# Ornithine (entries 1 to 205 of 616)

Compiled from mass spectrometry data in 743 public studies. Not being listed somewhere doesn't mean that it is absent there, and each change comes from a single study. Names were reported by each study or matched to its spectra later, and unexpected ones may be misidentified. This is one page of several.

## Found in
- blood serum (Homo sapiens): 50 studies
- blood serum (Mus musculus): 48 studies
- blood plasma (Homo sapiens): 47 studies
- feces (Homo sapiens): 38 studies
- feces (Mus musculus): 37 studies
- liver (Mus musculus): 30 studies
- blood plasma (Mus musculus): 16 studies
- blood serum (Rattus norvegicus): 13 studies
- urine (Homo sapiens): 8 studies
- cecal contents (Mus musculus): 8 studies
- colon contents (Mus musculus): 8 studies
- saliva (Homo sapiens): 7 studies
- blood (Homo sapiens): 7 studies
- cultured cells (Staphylococcus aureus): 7 studies
- cecal contents (Gallus gallus): 6 studies
- heart (Mus musculus): 5 studies
- cecal contents (Rattus norvegicus): 5 studies
- feces (Rattus norvegicus): 5 studies
- blood serum (Sus scrofa): 5 studies
- blood plasma (Bos taurus): 4 studies
- blood serum (Bos taurus): 4 studies
- milk (Bos taurus): 4 studies
- brain (Mus musculus): 4 studies
- bone marrow-derived macrophages (Mus musculus): 4 studies
- liver (Rattus norvegicus): 4 studies
- rumen fluid (Bos taurus): 3 studies
- cultured cells (Escherichia coli): 3 studies
- HEK293 cells (Homo sapiens): 3 studies
- colon (Homo sapiens): 3 studies
- HepG2 cells (Homo sapiens): 3 studies
- breast milk (Homo sapiens): 3 studies
- red blood cells (Homo sapiens): 3 studies
- colon (Mus musculus): 3 studies
- intestinal contents (Mus musculus): 3 studies
- gastrocnemius muscle (Mus musculus): 3 studies
- kidney (Mus musculus): 3 studies
- blood serum (Ovis aries): 3 studies
- cultured cells (Saccharomyces cerevisiae): 3 studies
- cultured cells (Salmonella enterica): 3 studies
- cultured cells (Schizosaccharomyces pombe): 3 studies
- bloodstream form (Trypanosoma brucei): 3 studies
- shoot (Arabidopsis thaliana): 2 studies
- feces (Bos taurus): 2 studies
- rectal contents (Bos taurus): 2 studies
- whole organism (Caenorhabditis elegans): 2 studies
- cultured cells (Candida albicans): 2 studies
- cultured cells (Candida glabrata): 2 studies
- blood serum (Capra hircus): 2 studies
- seed (Chenopodium quinoa): 2 studies
- intestinal contents (Cyprinus carpio): 2 studies
- larva (Danio rerio): 2 studies
- head (Drosophila melanogaster): 2 studies
- MDA-MB-231 cells (Homo sapiens): 2 studies
- U2OS cells (Homo sapiens): 2 studies
- dried blood spot (Homo sapiens): 2 studies
- AGS cells (Homo sapiens): 2 studies
- cerebrospinal fluid (Homo sapiens): 2 studies
- synovial fluid (Homo sapiens): 2 studies
- sputum (Homo sapiens): 2 studies
- Jurkat cells (Homo sapiens): 2 studies
- THP-1 cells (Homo sapiens): 2 studies
- cultured cells (Klebsiella pneumoniae): 2 studies
- intestinal contents (Larimichthys crocea): 2 studies
- promastigotes (Leishmania donovani): 2 studies
- blood plasma (Macaca mulatta with Plasmodium knowlesi): 2 studies
- hippocampus (Mus musculus): 2 studies
- hepatocellular carcinoma (Mus musculus): 2 studies
- liver tumor (Mus musculus): 2 studies
- cerebral cortex (Mus musculus): 2 studies
- immortalized bone marrow-derived macrophages (Mus musculus): 2 studies
- quadriceps muscle (Mus musculus): 2 studies
- embryonic fibroblasts (Mus musculus): 2 studies
- liver (Oncorhynchus mykiss): 2 studies
- seed (Oryza sativa): 2 studies
- grain (Oryza sativa): 2 studies
- blood plasma (Ovis aries): 2 studies
- longissimus dorsi muscle (Ovis aries): 2 studies
- cultured cells (Pseudomonas aeruginosa): 2 studies
- cultured cells (Pseudomonas putida): 2 studies
- esophagus (Rattus norvegicus): 2 studies
- kidney (Rattus norvegicus): 2 studies
- blood plasma (Rattus norvegicus): 2 studies
- tuber (Solanum tuberosum): 2 studies
- cultured cells (Streptococcus pneumoniae): 2 studies
- heart (Sus scrofa): 2 studies
- feces (Sus scrofa): 2 studies
- whey (Acetobacter fabarum with Lactococcus lactis with Bos taurus): 1 study
- whey (Acetobacter ghanensis with Lactococcus lactis with Bos taurus): 1 study
- cultured cells (Acinetobacter baumannii): 1 study
- salivary gland (Aedes aegypti): 1 study
- skin (Ahaetulla prasina): 1 study
- leaf (Amaranthus caudatus): 1 study
- seed (Amaranthus caudatus): 1 study
- leaf (Amaranthus cruentus): 1 study
- seed (Amaranthus cruentus): 1 study
- leaf (Amaranthus hypochondriacus): 1 study
- seed (Amaranthus hypochondriacus): 1 study
- feces (Andrias davidianus): 1 study
- larva (Anisakis simplex): 1 study
- embryo (Anopheles gambiae): 1 study
- hindgut (Apis mellifera): 1 study
- liver (Aquarana catesbeiana): 1 study
- leaf (Arabidopsis lyrata): 1 study
- root (Arabidopsis thaliana): 1 study
- seedling (Arabidopsis thaliana): 1 study
- cell suspension culture (Arabidopsis thaliana): 1 study
- leaf (Arabidopsis thaliana): 1 study
- aerial parts (Arabidopsis thaliana): 1 study
- root (Arachis hypogaea): 1 study
- shoot (Arachis hypogaea): 1 study
- mycelium (Aspergillus fumigatus): 1 study
- fruiting body (Auricularia heimuer): 1 study
- cultured cells (Auxenochlorella pyrenoidosa): 1 study
- leaf (Avena sativa): 1 study
- coelomic fluid (Azumapecten farreri): 1 study
- cultured cells (Bacillus siamensis): 1 study
- taproot (Beta vulgaris): 1 study
- brain (Bombus terrestris): 1 study
- hemolymph (Bombus terrestris): 1 study
- midgut (Bombyx mori): 1 study
- whole organism (Bombyx mori): 1 study
- whole larva (Bombyx mori): 1 study
- lung (Bos grunniens): 1 study
- liver (Bos grunniens): 1 study
- rumen fluid (Bos grunniens): 1 study
- milk (Bos grunniens): 1 study
- jejunum (Bos grunniens): 1 study
- jejunum (Bos grunniens with Escherichia coli): 1 study
- jejunum (Bos grunniens with Escherichia coli with Pediococcus pentosaceus): 1 study
- liver (Bos taurus): 1 study
- rumen epithelium (Bos taurus): 1 study
- mammary gland (Bos taurus): 1 study
- mammary epithelial cells (Bos taurus): 1 study
- mesophyll cells (Brassica napus): 1 study
- guard cells (Brassica napus): 1 study
- shoot (Brassica napus): 1 study
- milk (Bubalus bubalis): 1 study
- young adult (Caenorhabditis elegans): 1 study
- leaf (Camellia sinensis): 1 study
- milk (Camelus bactrianus): 1 study
- blood plasma (Capra hircus): 1 study
- skeletal muscle (Capra hircus): 1 study
- testis (Capra hircus): 1 study
- milk (Capra hircus): 1 study
- feces (Capra hircus): 1 study
- ovary (Capra hircus): 1 study
- uterus (Capra hircus): 1 study
- cultured cells (Chaetoceros affinis): 1 study
- seed (Chenopodium album): 1 study
- seed (Chenopodium formosanum): 1 study
- cultured cells (Chlamydomonas reinhardtii): 1 study
- cultured cells (Chlorella sp.): 1 study
- Vero cells (Chlorocebus aethiops): 1 study
- cultured cells (Chromochloris zofingiensis): 1 study
- fruit pith (Citrus reticulata): 1 study
- cultured cells (Coscinodiscus radiatus): 1 study
- cultured cells (Coscinodiscus radiatus with Marinobacter sp. CS1): 1 study
- cultured cells (Coscinodiscus radiatus with Mameliella sp. CS4): 1 study
- sperm (Crassostrea gigas): 1 study
- oocytes (Crassostrea gigas): 1 study
- leaf (Cucumis sativus): 1 study
- hypocotyl (Cucurbita moschata): 1 study
- root (Cucurbita pepo): 1 study
- xylem (Dalbergia odorifera): 1 study
- larva (Danio rerio with Streptococcus pneumoniae): 1 study
- mycelium (Diaporthe nobilis with Bacillus velezensis): 1 study
- whole body (Drosophila melanogaster): 1 study
- hemolymph (Drosophila melanogaster): 1 study
- liver (Eleutheronema tetradactylum): 1 study
- milk (Equus asinus): 1 study
- blood plasma (Equus caballus): 1 study
- milk (Equus caballus): 1 study
- floral nectar (Eriobotrya japonica): 1 study
- honey (Eriobotrya japonica): 1 study
- blood serum (Felis catus): 1 study
- feces (Felis catus): 1 study
- cultured cells (Fistulifera pelliculosa): 1 study
- mycelium (Fusarium oxysporum): 1 study
- ileal contents (Gallus gallus): 1 study
- blood plasma (Gallus gallus): 1 study
- blood plasma (Gallus gallus with Mycoplasma synoviae): 1 study
- blood serum (Gallus gallus): 1 study
- cecum (Gallus gallus): 1 study
- jejunal contents (Gallus gallus): 1 study
- feces (Gallus gallus): 1 study
- tuber (Gastrodia elata with Heyndrickxia coagulans): 1 study
- cultured cells (Gephyrocapsa oceanica): 1 study
- trophozoites (Giardia duodenalis): 1 study
- trophozoites (Giardia duodenalis with Giardia lamblia virus): 1 study
- leaf (Ginkgo biloba): 1 study
- mycelium (Glomerella cingulata): 1 study
- hemolymph (Glossina morsitans morsitans): 1 study
- hypocotyl (Glycine max with Rhizoctonia solani): 1 study
- seed (Glycine max): 1 study
- root (Glycine soja): 1 study
- cultured cells (Helicobacter pylori): 1 study
- peripheral blood mononuclear cells (Homo sapiens): 1 study
- erythroblasts (Homo sapiens): 1 study
- SiHa cells (Homo sapiens): 1 study
- liver (Homo sapiens): 1 study
- HONE-1 cells (Homo sapiens): 1 study
- colorectal tumor (Homo sapiens): 1 study
- carotid atherosclerotic plaque (Homo sapiens): 1 study
- granulosa cells (Homo sapiens): 1 study
- bronchoalveolar lavage fluid (Homo sapiens with Mycoplasma pneumoniae): 1 study